## TG 14:0_36:2

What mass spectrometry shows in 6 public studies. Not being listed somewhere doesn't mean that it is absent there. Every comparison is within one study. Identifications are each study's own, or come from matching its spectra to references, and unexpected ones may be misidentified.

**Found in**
• N/TERT-1 cells (Homo sapiens)  1 study
• 786-O xenograft tumor (Homo sapiens with Mus musculus)  1 study
• blood serum (Homo sapiens)  1 study
• blood plasma (Homo sapiens)  1 study
• breast cancer cell lines (Homo sapiens)  1 study
• EO771 cells (Mus musculus)  1 study

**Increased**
• EDTA blood plasma of adults; 6-month convalescence vs acute COVID-19: 1.6x (n=117)
• mouse EO771 breast cancer cells; palmitoleic acid (5 µM, 2 days) vs DMSO: 2.1x (n=3)